## Protein abundance in an early-stage Arabidopsis thaliana root cell culture (1 to 586 of 13483)

This sample comes from an Arabidopsis thaliana cell suspension culture derived from roots, harvested at an early culture stage when cells are dividing rapidly. Such cultures are undifferentiated and heterotrophic, growing on sugar in the medium. Proteins were measured by label-free mass spectrometry and ranked by estimated molar abundance.

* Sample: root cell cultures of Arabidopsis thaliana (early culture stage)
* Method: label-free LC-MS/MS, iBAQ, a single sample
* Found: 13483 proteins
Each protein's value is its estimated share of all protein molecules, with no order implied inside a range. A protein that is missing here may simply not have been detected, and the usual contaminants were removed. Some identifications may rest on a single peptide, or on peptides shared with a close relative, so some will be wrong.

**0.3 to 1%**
gene	description
A1	
ASP2	Aspartate aminotransferase, cytoplasmic isozyme 1
At5g19510	Elongation factor 1-beta 2
CYP18-4	Peptidyl-prolyl cis-trans isomerase CYP18-4
ENO2	Bifunctional enolase 2/transcriptional activator
GAPC1	Glyceraldehyde-3-phosphate dehydrogenase GAPC1, cytosolic
HSP70-1	Heat shock 70 kDa protein 1
HSP90-2	Heat shock protein 90-2
PRXIIB	Peroxiredoxin-2B
RPL14B	Large ribosomal subunit protein eL14y
RPL23AB	Large ribosomal subunit protein uL23y
RPL26A	Large ribosomal subunit protein uL24z
RPL27AB	Large ribosomal subunit protein uL15y
RPL28A	Large ribosomal subunit protein eL28z
RPL30C	Large ribosomal subunit protein eL30x
RPL6B	Large ribosomal subunit protein eL6y
RPL8C	Large ribosomal subunit protein uL2x
RPL9B	Large ribosomal subunit protein uL6z/uL6y
RPS13B	Small ribosomal subunit protein uS15y
RPS17B	Small ribosomal subunit protein eS17y
RPS20A	Small ribosomal subunit protein uS10z/uS10x
RPS28A	Small ribosomal subunit protein eS28z/eS28y
RPS4B	Small ribosomal subunit protein eS4y
RPS8A	Small ribosomal subunit protein eS8z
RPSaA	Small ribosomal subunit protein uS2z
RUB1	Ubiquitin-NEDD8-like protein RUB1
TCTP1	Translationally-controlled tumor protein 1
TUBB3	
VDAC3	Mitochondrial outer membrane protein porin 3

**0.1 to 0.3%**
gene_name	name
AAC1	ADP,ATP carrier protein 1, mitochondrial
AAC2	ADP,ATP carrier protein 2, mitochondrial
ACO3	Aconitate hydratase 3, mitochondrial
ACT7	Actin-7
ADH1	Alcohol dehydrogenase class-P
ADK1	Adenosine kinase 1
APX1	L-ascorbate peroxidase 1, cytosolic
ARP1	Large ribosomal subunit protein uL3z
ASP1	Aspartate aminotransferase, mitochondrial
At1g07660	Histone H4
At1g30230	Elongation factor 1-delta 1
At1g52740	Probable histone H2A variant 3
At1g53240	Malate dehydrogenase 1, mitochondrial
At1g57720	Probable elongation factor 1-gamma 2
At1g63660	GMP synthase [glutamine-hydrolyzing]
At1g73230	Nascent polypeptide-associated complex subunit beta
At2g07698	ATP synthase subunit alpha, mitochondrial
At2g20490	H/ACA ribonucleoprotein complex subunit 3-like protein
At2g21160	Translocon-associated protein subunit alpha
At2g31390	Probable fructokinase-1
At3g12390	Nascent polypeptide-associated complex subunit alpha-like protein 1
At3g58610	Ketol-acid reductoisomerase, chloroplastic
At3g62290	AT3G62290 protein
At4g10480	Nascent polypeptide-associated complex subunit alpha-like protein 4
At5g08690	ATP synthase subunit beta-2, mitochondrial
At5g11200	RNA helicase
At5g13850	Nascent polypeptide-associated complex subunit alpha-like protein 3
At5g19440	NAD-dependent epimerase/dehydratase domain-containing protein
AT5G56350	
BIP2	Heat shock 70 kDa protein BIP2
BTF3	Basic transcription factor 3
CDC48A	Cell division control protein 48 homolog A
CICDH	Cytosolic isocitrate dehydrogenase [NADP]
CPN10	10 kDa chaperonin, mitochondrial
CPN60	Chaperonin CPN60, mitochondrial
CPN60A1	Chaperonin 60 subunit alpha 1, chloroplastic
CRT2	Calreticulin-2
CTIMC	Triosephosphate isomerase, cytosolic
CYP18-3	Peptidyl-prolyl cis-trans isomerase CYP18-3
DTC	Mitochondrial dicarboxylate/tricarboxylate transporter DTC
EBP1	ERBB-3 BINDING PROTEIN 1
EIF4A1	Eukaryotic initiation factor 4A-1
EIF6-2	Eukaryotic translation initiation factor 6-2
ELF5A-2	Eukaryotic translation initiation factor 5A-2
FBA6	Fructose-bisphosphate aldolase 6, cytosolic
FBA8	Fructose-bisphosphate aldolase 8, cytosolic
FIB1	rRNA 2'-O-methyltransferase fibrillarin 1
FKBP12	Peptidyl-prolyl cis-trans isomerase FKBP12
FSD1	Superoxide dismutase [Fe] 1, chloroplastic
GDH1	Glutamate dehydrogenase 1
GDH2	Glutamate dehydrogenase 2
GLN1-3	Glutamine synthetase cytosolic isozyme 1-3
GRXC2	Glutaredoxin-C2
GSTF2	Glutathione S-transferase F2
GSTU25	Glutathione S-transferase U25
H2B	Histone H2B.6
HINT1	Adenylylsulfatase HINT1
HSP70-9	Heat shock 70 kDa protein 9, mitochondrial
HTR2	Histone H3.1
LOS1	Elongation factor 2
MDH1	Malate dehydrogenase 1, cytoplasmic
METK3	S-adenosylmethionine synthase 3
METK4	S-adenosylmethionine synthase 4
MPA1	Puromycin-sensitive aminopeptidase
MPPalpha1	Probable mitochondrial-processing peptidase subunit alpha-1, mitochondrial
MPT3	Mitochondrial phosphate carrier protein 3, mitochondrial
MS1	5-methyltetrahydropteroyltriglutamate--homocysteine methyltransferase 1
NDK1	Nucleoside diphosphate kinase 1
NOP5-2	Probable nucleolar protein 5-2
NOP56	
P23-1	Co-chaperone protein p23-1
PAB1	Proteasome subunit alpha type-2-A
PAE1	Proteasome subunit alpha type-5-A
PBP1	PYK10-binding protein 1
PDH2	Pyruvate dehydrogenase E1 component subunit beta-1, mitochondrial
PDX13	Pyridoxal 5'-phosphate synthase subunit PDX1.3
PED1	3-ketoacyl-CoA thiolase 2, peroxisomal
PGD3	6-phosphogluconate dehydrogenase, decarboxylating 3, chloroplastic
PGK3	Phosphoglycerate kinase 3, cytosolic
PGM2	Probable 2,3-bisphosphoglycerate-independent phosphoglycerate mutase 2
PME18	Pectinesterase/pectinesterase inhibitor 18
PUMP1	Mitochondrial uncoupling protein 1
RACK1A	Small ribosomal subunit protein RACK1z
RACK1C	Small ribosomal subunit protein RACK1x
RAN1	GTP-binding nuclear protein Ran-1
RBG2	Glycine-rich RNA-binding protein 2, mitochondrial
RBG7	Glycine-rich RNA-binding protein 7
RPL10C	Large ribosomal subunit protein uL16x
RPL11B	Large ribosomal subunit protein uL5y/uL5x/uL5w
RPL12B	Large ribosomal subunit protein uL11y
RPL13B	Large ribosomal subunit protein eL13z
RPL15A	Large ribosomal subunit protein eL15z
RPL17B	Large ribosomal subunit protein uL22y
RPL18AB	Large ribosomal subunit protein eL20y
RPL18C	Large ribosomal subunit protein eL18x
RPL19C	Large ribosomal subunit protein eL19y
RPL21A	Large ribosomal subunit protein eL21z/eL21y
RPL22B	Large ribosomal subunit protein eL22z
RPL23A	Large ribosomal subunit protein uL14x/uL14z/uL14y
RPL27B	Large ribosomal subunit protein eL27y
RPL30B	Large ribosomal subunit protein eL30y
RPL32A	Large ribosomal subunit protein eL32z
RPL36C	Large ribosomal subunit protein eL36x
RPL37AC	Large ribosomal subunit protein eL43y
RPL4D	Large ribosomal subunit protein uL4y
RPL5A	Large ribosomal subunit protein uL18z
RPL6A	Large ribosomal subunit protein eL6z
RPL7AB	Large ribosomal subunit protein eL8y
RPL7B	Large ribosomal subunit protein uL30y
RPP0B	Large ribosomal subunit protein uL10y
RPP2A	Large ribosomal subunit protein P2z
RPP2C	Large ribosomal subunit protein P2x
RPP3B	Large ribosomal subunit protein P3y
RPS11A	Small ribosomal subunit protein uS17z
RPS11C	Small ribosomal subunit protein uS17x
RPS14A	Small ribosomal subunit protein uS11z
RPS14C	Small ribosomal subunit protein uS11x
RPS15A	Small ribosomal subunit protein uS19u
RPS15AA	Small ribosomal subunit protein uS8z/uS8w
RPS16A	Small ribosomal subunit protein uS9z
RPS18A	Small ribosomal subunit protein uS13z/uS13y/uS13x
RPS19A	Small ribosomal subunit protein eS19z
RPS23B	Small ribosomal subunit protein uS12y
RPS24A	Small ribosomal subunit protein eS24z
RPS24B	Small ribosomal subunit protein eS24y
RPS25B	Small ribosomal subunit protein eS25y
RPS26B	Small ribosomal subunit protein eS26z
RPS27AB	Ubiquitin-ribosomal protein eS31y fusion protein
RPS27B	Small ribosomal subunit protein eS27y
RPS28C	Small ribosomal subunit protein eS28x
RPS2C	Small ribosomal subunit protein uS5x
RPS30A	Small ribosomal subunit protein eS30z/eS30y/eS30x
RPS3AB	Small ribosomal subunit protein eS1y
RPS3B	Small ribosomal subunit protein uS3y
RPS5A	Small ribosomal subunit protein uS7z
RPS6B	Small ribosomal subunit protein eS6y
RPS7C	Small ribosomal subunit protein eS7x
RPS9B	Small ribosomal subunit protein uS4z
SAHH1	Adenosylhomocysteinase 1
SMD1B	Small nuclear ribonucleoprotein SmD1b
SUMO1	Small ubiquitin-related modifier 1
TIF3I1	Eukaryotic translation initiation factor 3 subunit I
TRX3	Thioredoxin H3
TUBA3	
TUBA4	
UBC10	Ubiquitin-conjugating enzyme E2 10
VDAC1	Mitochondrial outer membrane protein porin 1
VHA-c3	

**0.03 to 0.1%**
gene	protein
ABCE2	ABC transporter E family member 2
ACCT2	Acetyl-CoA acetyltransferase 2
ACO1	Aconitate hydratase 1
ACR12	ACT domain-containing protein ACR12
ACT2	Actin-2
ADH2	Alcohol dehydrogenase class-3
ADNT1	Mitochondrial adenine nucleotide transporter ADNT1
AGP31	Non-classical arabinogalactan protein 31
AHA1	ATPase 1, plasma membrane-type
AIR12	Auxin-induced in root cultures protein 12
ALAAT1	Alanine aminotransferase 1, mitochondrial
ALS	Acetolactate synthase, chloroplastic
APS1	ATP sulfurylase 1, chloroplastic
APS4	ATP sulfurylase 4, chloroplastic
APX3	L-ascorbate peroxidase 3
ASP3	Aspartate aminotransferase 3, chloroplastic
ASP5	Aspartate aminotransferase, chloroplastic
At1g04170	protein-synthesizing GTPase
At1g09620	Leucine--tRNA ligase, cytoplasmic
At1g09640	Probable elongation factor 1-gamma 1
At1g10590	At1g10590/F20B24_1
At1g14810	Semialdehyde dehydrogenase family protein
At1g15320	Seed dormancy control protein
At1g18070	T10F20.8 protein
At1g18250	Thaumatin-like protein
At1g20050	Probable 3-beta-hydroxysteroid-Delta(8),Delta(7)-isomerase
At1g24360	3-oxoacyl-[acyl-carrier-protein] reductase, chloroplastic
AT1G29250	
At1g29880	Glycine--tRNA ligase, mitochondrial 1
At1g30880	Uncharacterized protein
At1g33040	Nascent polypeptide-associated complex subunit alpha-like protein 5
At1g51060	Probable histone H2A.1
At1g56580	(thale cress) hypothetical protein
At1g62020	Coatomer subunit alpha-1
AT1G70770	
At2g03430	Putative ankyrin
At2g03510	Expressed protein
At2g04520	Eukaryotic translation initiation factor 4C
At2g18110	Elongation factor 1-delta 2
At2g20420	Succinate--CoA ligase [ADP-forming] subunit beta, mitochondrial
At2g25970	K Homology domain-containing protein
At2g27330	At2g27330
At2g33210	Chaperonin CPN60-like 1, mitochondrial
At2g35040	MGS-like domain-containing protein
At2g35605	(thale cress) hypothetical protein
At2g36580	Pyruvate kinase
At2g40660	Nucleic acid-binding, OB-fold-like protein
At2g45640	Histone deacetylase complex subunit SAP18
At3g03920	Putative H/ACA ribonucleoprotein complex subunit 1-like protein 1
At3g07230	Wound-induced basic protein
At3g11400	Eukaryotic translation initiation factor 3 subunit like protein
At3g11710	Lysine--tRNA ligase, cytoplasmic
At3g12050	Uncharacterized protein At3g12050
At3g13860	Chaperonin CPN60-like 2, mitochondrial
At3g13930	Dihydrolipoyllysine-residue acetyltransferase component 2 of pyruvate dehydrogenase complex, mitochondrial
At3g17940	Aldose 1-epimerase
At3g20670	Probable histone H2A.2
At3g21140	Pyridoxamine 5'-phosphate oxidase family protein
At3g23620	Ribosome production factor 2 homolog
At3g24170	Glutathione reductase, cytosolic
At3g47520	Malate dehydrogenase, chloroplastic
At3g48140	(thale cress) hypothetical protein
At3g52300	ATP synthase subunit d, mitochondrial
At3g53970	Probable proteasome inhibitor
At3g55410	2-oxoglutarate dehydrogenase, E1 subunit-like protein
At3g58660	(thale cress) hypothetical protein
At3g62120	Proline--tRNA ligase, cytoplasmic
At3g62530	Uncharacterized protein At3g62530
At4g02580	NADH dehydrogenase [ubiquinone] flavoprotein 2, mitochondrial
At4g13780	Methionine--tRNA ligase, cytoplasmic
At4g15770	At4g15770
AT4G16450	
At4g17260	L-lactate dehydrogenase
At4g21620	(thale cress) hypothetical protein
At4g22670	FAM10 family protein At4g22670
At4g27585	Band 7 domain-containing protein
At4g28440	Uncharacterized protein At4g28440
At4g30010	AT4g30010/F6G3_40
At4g30220	Probable small nuclear ribonucleoprotein F
At4g31480	Coatomer subunit beta-1
At5g01650	Tautomerase/MIF superfamily protein
At5g02050	At5g02050
At5g04600	(thale cress) hypothetical protein
At5g08180	H/ACA ribonucleoprotein complex subunit 2-like protein
At5g08300	Succinate--CoA ligase [ADP-forming] subunit alpha-1, mitochondrial
At5g08530	NADH dehydrogenase [ubiquinone] flavoprotein 1, mitochondrial
At5g09550	Guanosine nucleotide diphosphate dissociation inhibitor At5g09550
At5g10160	3-hydroxyacyl-[acyl-carrier-protein] dehydratase
At5g10920	Argininosuccinate lyase, chloroplastic
At5g12410	THUMP domain-containing protein
At5g13210	AT5g13210/T31B5_30
AT5G13420	
At5g13450	ATP synthase subunit O, mitochondrial
AT5G14030	
At5g15320	ATP synthase E chain
At5g17000	2-alkenal reductase [NAD(P)(+)]
At5g26710	Glutamate--tRNA ligase, cytoplasmic
At5g27470	Serine--tRNA ligase, cytoplasmic
At5g38830	Cysteine--tRNA ligase 2, cytoplasmic
AT5G41970	
At5g44320	Eukaryotic translation initiation factor 3 subunit D
At5g47030	ATP synthase subunit delta', mitochondrial
At5g48480	Uncharacterized protein At5g48480
At5g52840	Probable NADH dehydrogenase [ubiquinone] 1 alpha subcomplex subunit 5, mitochondrial
At5g53230	KIB1-4 beta-propeller domain-containing protein
At5g53620	DUF7725 domain-containing protein
At5g55070	Dihydrolipoyllysine-residue succinyltransferase component of 2-oxoglutarate dehydrogenase complex 1, mitochondrial
At5g63680	Pyruvate kinase
ATJ3	Chaperone protein dnaJ 3
ATOZI1	
ATPC	ATP synthase subunit gamma, mitochondrial
AVP1	Pyrophosphate-energized vacuolar membrane proton pump 1
BAS1	2-Cys peroxiredoxin BAS1, chloroplastic
BOB1	Protein BOBBER 1
BTR1	Protein BTR1
CAC2	Biotin carboxylase, chloroplastic
CAM6	Calmodulin-6
CAND1	Cullin-associated NEDD8-dissociated protein 1
CARA	Carbamoyl phosphate synthase small chain, chloroplastic
CAT2	Catalase-2
CBF5	H/ACA ribonucleoprotein complex subunit 4
CBR1	NADH--cytochrome b5 reductase 1
CBSX3	CBS domain-containing protein CBSX3, mitochondrial
CCT1	T-complex protein 1 subunit alpha
CCT2	T-complex protein 1 subunit beta
CCT3	T-complex protein 1 subunit gamma
CCT4	T-complex protein 1 subunit delta
CCT6B	T-complex protein 1 subunit zeta 2
CCT7	T-complex protein 1 subunit eta
CCT8	T-complex protein 1 subunit theta
CGS1	Cystathionine gamma-synthase 1, chloroplastic
CHC2	Clathrin heavy chain 2
CKS2	Cyclin-dependent kinases regulatory subunit 2
CLPC1	Chaperone protein ClpC1, chloroplastic
CNX1	Calnexin homolog 1
CPN20	20 kDa chaperonin, chloroplastic
CPN60B1	Chaperonin 60 subunit beta 1, chloroplastic
CRT1	Calreticulin-1
CSY4	Citrate synthase 4, mitochondrial
CYFBP	Fructose-1,6-bisphosphatase, cytosolic
CYOP	Probable cytosolic oligopeptidase A
CYP19-1	Peptidyl-prolyl cis-trans isomerase CYP19-1
CYP19-3	Peptidyl-prolyl cis-trans isomerase CYP19-3
CYP20-1	Peptidyl-prolyl cis-trans isomerase CYP20-1
CYS1	Cysteine proteinase inhibitor 1
CYTB5-E	Cytochrome b5 isoform E
CYTC-1	Cytochrome c-1
DAP	LL-diaminopimelate aminotransferase, chloroplastic
DAPF	Diaminopimelate epimerase, chloroplastic
DGR2	Protein DUF642 L-GALACTONO-1,4-LACTONE-RESPONSIVE GENE 2
DHAD	Dihydroxy-acid dehydratase, chloroplastic
DHS1	Phospho-2-dehydro-3-deoxyheptonate aldolase 1, chloroplastic
ECT2	YTH domain-containing protein ECT2
EIF4A3	Eukaryotic initiation factor 4A-III homolog
ENO1	Enolase 1, chloroplastic
ENODL14	Early nodulin-like protein 14
ENODL15	Early nodulin-like protein 15
ERF1-2	Eukaryotic peptide chain release factor subunit 1-2
EXPA1	Expansin-A1
FBA3	Fructose-bisphosphate aldolase 3, chloroplastic
FD3	Ferredoxin-3, chloroplastic
FKBP15-1	Peptidyl-prolyl cis-trans isomerase FKBP15-1
FKBP53	Peptidyl-prolyl cis-trans isomerase FKBP53
FKBP62	Peptidyl-prolyl cis-trans isomerase FKBP62
FQR1	NAD(P)H dehydrogenase (quinone) FQR1
FUM1	Fumarate hydratase 1, mitochondrial
GAD1	Glutamate decarboxylase 1
GAMMACA1	Gamma carbonic anhydrase 1, mitochondrial
GAMMACA2	Gamma carbonic anhydrase 2, mitochondrial
GAPCP1	Glyceraldehyde-3-phosphate dehydrogenase GAPCP1, chloroplastic
GDI1	Guanosine nucleotide diphosphate dissociation inhibitor 1
GDI2	Guanosine nucleotide diphosphate dissociation inhibitor 2
GLPK	Glycerol kinase
GLT1	Glutamate synthase 1 [NADH], chloroplastic
GNAT8	GCN5-related N-acetyltransferase 8
GPX6	Probable phospholipid hydroperoxide glutathione peroxidase 6, mitochondrial
GRF10	14-3-3-like protein GF14 epsilon
GRF4	14-3-3-like protein GF14 phi
GSH1	Glutamate--cysteine ligase, chloroplastic
GSTF8	Glutathione S-transferase F8, chloroplastic
HDT1	Histone deacetylase HDT1
HDT3	Histone deacetylase HDT3
HDT4	Histone deacetylase HDT4
HEN2	DExH-box ATP-dependent RNA helicase DExH10
HOP2	Hsp70-Hsp90 organizing protein 2
HP30-2	Chloroplastic import inner membrane translocase subunit HP30-2
HS1	Stress-response A/B barrel domain-containing protein HS1
HSP23.5	23.5 kDa heat shock protein, mitochondrial
HSP70-10	Heat shock 70 kDa protein 10, mitochondrial
HSP70-14	Heat shock 70 kDa protein 14
HSP70-2	Heat shock 70 kDa protein 2
HSP70-3	Heat shock 70 kDa protein 3
HSP70-4	Heat shock 70 kDa protein 4
HSP70-6	Heat shock 70 kDa protein 6, chloroplastic
HSP90-5	Heat shock protein 90-5, chloroplastic
HSP90-6	Heat shock protein 90-6, mitochondrial
HSP90-7	Endoplasmin homolog
HXK1	Hexokinase-1
IAR4	Pyruvate dehydrogenase E1 component subunit alpha-2, mitochondrial
IBI1	Aspartate--tRNA ligase 2, cytoplasmic
IDH1	Isocitrate dehydrogenase [NAD] regulatory subunit 1, mitochondrial
IDH5	Isocitrate dehydrogenase [NAD] catalytic subunit 5, mitochondrial
IIL1	3-isopropylmalate dehydratase large subunit, chloroplastic
IMPA1	Importin subunit alpha-1
IMPA2	Importin subunit alpha-2
LA1	La protein 1
LACS4	Long chain acyl-CoA synthetase 4
LAP1	Leucine aminopeptidase 1
LKHA4	Leucine aminopeptidase
LPD1	Dihydrolipoyl dehydrogenase 1, mitochondrial
LPD2	Dihydrolipoyl dehydrogenase 2, chloroplastic
LTPG1	Non-specific lipid transfer protein GPI-anchored 1
LYSA2	Diaminopimelate decarboxylase 2, chloroplastic
MAP2B	Methionine aminopeptidase 2B
MDAR1	Monodehydroascorbate reductase 1, peroxisomal
MDAR2	Monodehydroascorbate reductase 2
MDAR5	Monodehydroascorbate reductase, chloroplastic/mitochondrial
MDH2	Malate dehydrogenase 2, cytoplasmic
MFP2	Peroxisomal fatty acid beta-oxidation multifunctional protein MFP2
Mge1	GrpE protein homolog 1, mitochondrial
Mge2	GrpE protein homolog 2, mitochondrial
MPPbeta	Probable mitochondrial-processing peptidase subunit beta, mitochondrial
MSBP1	Membrane steroid-binding protein 1
MSD1	Superoxide dismutase [Mn] 1, mitochondrial
MTACP2	Acyl carrier protein 2, mitochondrial
MTHFR1	Methylenetetrahydrofolate reductase (NADH) 1
NAA15	N-terminal acetyltransferase A complex auxiliary subunit NAA15
NADP-ME2	NADP-dependent malic enzyme 2
NDB4	External alternative NAD(P)H-ubiquinone oxidoreductase B4, mitochondrial
NIR1	Ferredoxin--nitrite reductase, chloroplastic
NMT1	Phosphoethanolamine N-methyltransferase 1
NOP5-1	Probable nucleolar protein 5-1
NRP1	NAP1-related protein 1
NRS/ER	Bifunctional dTDP-4-dehydrorhamnose 3,5-epimerase/dTDP-4-dehydrorhamnose reductase
NSN1	Guanine nucleotide-binding protein-like NSN1
NTF2B	Nuclear transport factor 2B
NTR2	Thioredoxin reductase 2
NUCL1	Nucleolin 1
OST48	Dolichyl-diphosphooligosaccharide--protein glycosyltransferase 48 kDa subunit
OTC	Ornithine transcarbamylase, chloroplastic
PAA1	Proteasome subunit alpha type-6-A
PAA2	Proteasome subunit alpha type-6-B
PAB2	Polyadenylate-binding protein 2
PAB4	Polyadenylate-binding protein 4
PAB8	Polyadenylate-binding protein 8
PAC1	Proteasome subunit alpha type-4-A
PAD1	Proteasome subunit alpha type-7-A
PAF1	Proteasome subunit alpha type-1-A
PAG1	Proteasome subunit alpha type-3
PBA1	Proteasome subunit beta type-6
PBB1	Proteasome subunit beta type-7-A
PBC1	Proteasome subunit beta type-3-A
PBD2	Proteasome subunit beta type-2-B
PBE1	Proteasome subunit beta type-5-A
PBF1	Proteasome subunit beta type-1
PBG1	Proteasome subunit beta type-4
PCK1	Phosphoenolpyruvate carboxykinase (ATP) 1
PCNA	Proliferating cellular nuclear antigen 1
PDC1	Pyruvate decarboxylase 1
PDH-E1 ALPHA	Pyruvate dehydrogenase E1 component subunit alpha-3, chloroplastic
PDIL1-1	Protein disulfide isomerase-like 1-1
PDIL1-4	Protein disulfide isomerase-like 1-4
PDIL2-1	Protein disulfide-isomerase like 2-1
PDIL2-3	Protein disulfide-isomerase 2-3
PDIL5-2	Protein disulfide-isomerase 5-2
PER37	Peroxidase 37
PGD1	6-phosphogluconate dehydrogenase, decarboxylating 1, chloroplastic
PGD2	6-phosphogluconate dehydrogenase, decarboxylating 2
PGDH1	D-3-phosphoglycerate dehydrogenase 1, chloroplastic
PGIP1	Polygalacturonase inhibitor 1
PGK1	Phosphoglycerate kinase 1, chloroplastic
PGM1	2,3-bisphosphoglycerate-independent phosphoglycerate mutase 1
PHB1	Prohibitin-1, mitochondrial
PHB3	Prohibitin-3, mitochondrial
PIN1	Peptidyl-prolyl cis-trans isomerase Pin1
PKP1	Plastidial pyruvate kinase 1, chloroplastic
PKP2	Plastidial pyruvate kinase 2
PLDALPHA1	Phospholipase D alpha 1
PPA2	Soluble inorganic pyrophosphatase 2
PRF1	Profilin-1
PRF2	Profilin-2
PRMT11	Protein arginine N-methyltransferase 1.1
PRP19B	Pre-mRNA-processing factor 19 homolog 2
PRS4	Ribose-phosphate pyrophosphokinase 4
PRXIIF	Peroxiredoxin-2F, mitochondrial
PSAT1	Phosphoserine aminotransferase 1, chloroplastic
PUR7	Phosphoribosylaminoimidazole-succinocarboxamide synthase, chloroplastic
PURA	Adenylosuccinate synthetase, chloroplastic
PYD1	Dihydropyrimidine dehydrogenase (NADP(+)), chloroplastic
PYRE-F	Uridine 5'-monophosphate synthase
QCR9	Cytochrome b-c1 complex subunit 9, mitochondrial
RABC1	Ras-related protein RABC1
RAD23D	Ubiquitin receptor RAD23d
RANGAP1	RAN GTPase-activating protein 1
RBG3	Glycine-rich RNA-binding protein 3, mitochondrial
RBG4	Glycine-rich RNA-binding protein 4, mitochondrial
RBG8	Glycine-rich RNA-binding protein 8
RBP45A	Polyadenylate-binding protein RBP45A
RBP45B	Polyadenylate-binding protein RBP45B
RBP45C	Polyadenylate-binding protein RBP45C
RGP2	UDP-arabinopyranose mutase 2
RH11	DEAD-box ATP-dependent RNA helicase 11
RIDA	Reactive Intermediate Deaminase A, chloroplastic
RPL10AA	Large ribosomal subunit protein uL1z
RPL13AA	Large ribosomal subunit protein uL13z
RPL13AB	Large ribosomal subunit protein uL13y
RPL13D	Large ribosomal subunit protein eL13x
RPL14A	Large ribosomal subunit protein eL14z
RPL18B	Large ribosomal subunit protein eL18y
RPL19A	Large ribosomal subunit protein eL19x
RPL19B	Large ribosomal subunit protein eL19z
RPL24A	Large ribosomal subunit protein eL24z
RPL24B	Large ribosomal subunit protein eL24y
RPL24C	Probable ribosome biogenesis protein RLP24
RPL28C	Large ribosomal subunit protein eL28y
RPL32B	Large ribosomal subunit protein eL32y
RPL34A	Large ribosomal subunit protein eL34z
RPL34B	Large ribosomal subunit protein eL34y
RPL34C	Large ribosomal subunit protein eL34x
RPL35A	Large ribosomal subunit protein uL29z
RPL35AB	Large ribosomal subunit protein eL33z
RPL35B	Large ribosomal subunit protein uL29y
RPL36A	Large ribosomal subunit protein eL36z
RPL37C	Large ribosomal subunit protein eL37x
RPL38A	Large ribosomal subunit protein eL38z/eL38y
RPL4A	Large ribosomal subunit protein uL4z
RPL5B	Large ribosomal subunit protein uL18y
RPL7A	Large ribosomal subunit protein uL30z
RPL7C	Large ribosomal subunit protein uL30x
RPL8A	Large ribosomal subunit protein uL2z
RPN10	26S proteasome non-ATPase regulatory subunit 4 homolog
RPN11	26S proteasome non-ATPase regulatory subunit 14 homolog
RPN12A	26S proteasome non-ATPase regulatory subunit 8 homolog A
RPN1A	26S proteasome non-ATPase regulatory subunit 2 homolog A
RPN2	Dolichyl-diphosphooligosaccharide--protein glycosyltransferase subunit 2
RPN2A	26S proteasome non-ATPase regulatory subunit 1 homolog A
RPN6	26S proteasome non-ATPase regulatory subunit 11 homolog
RPP1B	Large ribosomal subunit protein P1z
RPP2B	Large ribosomal subunit protein P2y
RPP3A	Large ribosomal subunit protein P3z
RPS10B	Small ribosomal subunit protein eS10y
RPS10C	Small ribosomal subunit protein eS10x
RPS12C	Small ribosomal subunit protein eS12y
RPS20B	Small ribosomal subunit protein uS10y
RPS25E	Small ribosomal subunit protein eS25w
RPS27D	Small ribosomal subunit protein eS27w
RPS29A	Small ribosomal subunit protein uS14z/uS14y/uS14x
RPS2B	Small ribosomal subunit protein uS5y/uS5u/uS5v
RPS7A	Small ribosomal subunit protein eS7z
RPS7B	Small ribosomal subunit protein eS7y
RPT1A	26S proteasome regulatory subunit 7 homolog A
RPT2A	26S proteasome regulatory subunit 4 homolog A
RPT3	26S proteasome regulatory subunit 6B homolog
RPT4A	26S proteasome regulatory subunit 10B homolog A
RPT5B	26S proteasome regulatory subunit 6A homolog B
RPT6A	26S proteasome regulatory subunit 8 homolog A
RSZ22	Serine/arginine-rich splicing factor RSZ22
RTNLB1	Reticulon-like protein B1
RTNLB3	Reticulon-like protein B3
SAR1A	Small COPII coat GTPase SAR1A
SCP2	Sterol carrier protein 2
SDH1-1	Succinate dehydrogenase [ubiquinone] flavoprotein subunit 1, mitochondrial
SDH2-1	Succinate dehydrogenase [ubiquinone] iron-sulfur subunit 1, mitochondrial
SDH6	Succinate dehydrogenase subunit 6, mitochondrial
SHM3	Serine hydroxymethyltransferase 3, chloroplastic
SHM4	Serine hydroxymethyltransferase 4
SIR	Assimilatory sulfite reductase (ferredoxin), chloroplastic
SMD3B	Small nuclear ribonucleoprotein SmD3b
SMT1	Cycloartenol-C-24-methyltransferase
SPDSYN1	Spermidine synthase 1
SSU1	3-isopropylmalate dehydratase small subunit 1
SUS1	Sucrose synthase 1
SYNC1	Asparagine--tRNA ligase, cytoplasmic 1
THRRS	Threonine--tRNA ligase, mitochondrial 1
TIF3A1	Eukaryotic translation initiation factor 3 subunit A
TIF3B1	Eukaryotic translation initiation factor 3 subunit B
TIF3C1	Eukaryotic translation initiation factor 3 subunit C
TIF3F1	Eukaryotic translation initiation factor 3 subunit F
TIF3H1	Eukaryotic translation initiation factor 3 subunit H
TIF3K1	Eukaryotic translation initiation factor 3 subunit K
TIL	Temperature-induced lipocalin-1
TIM	Triosephosphate isomerase, chloroplastic
TKL-1	Transketolase-1, chloroplastic
TMN9	Transmembrane 9 superfamily member 9
TRX2	Thioredoxin H2
TRX4	Thioredoxin H4
TS1	Threonine synthase 1, chloroplastic
TSA1	Tryptophan synthase alpha chain, chloroplastic
TSN1	Ribonuclease TUDOR 1
TUBB4	Tubulin beta-4 chain
TUBB6	Tubulin beta-6 chain
UBA1	Ubiquitin-activating enzyme E1 1
UBC28	Ubiquitin-conjugating enzyme E2 28
UBC36	Ubiquitin-conjugating enzyme E2 36
UBP1C	Oligouridylate-binding protein 1C
UBP6	Ubiquitin carboxyl-terminal hydrolase 6
UCR1-1	Cytochrome b-c1 complex subunit Rieske-1, mitochondrial
UCRY	Cytochrome b-c1 complex subunit 10, mitochondrial
UEV1C	Ubiquitin-conjugating enzyme E2 variant 1C
UGD2	UDP-glucose 6-dehydrogenase 2
UGT73B4	UDP-glycosyltransferase 73B4
UXS2	UDP-glucuronic acid decarboxylase 2
UXS3	UDP-glucuronic acid decarboxylase 3
VDAC2	Mitochondrial outer membrane protein porin 2
VHA-A	V-type proton ATPase catalytic subunit A
VHA-B1	V-type proton ATPase subunit B1
Y14	RNA-binding protein Y14
YchF1	Obg-like ATPase 1
YMF19	ATP synthase protein YMF19

Cytosolic ribosomal proteins and translation elongation factors dominate the top of the list, as expected for fast-growing cells. No photosynthetic proteins appear among the most abundant, consistent with non-green cultured cells.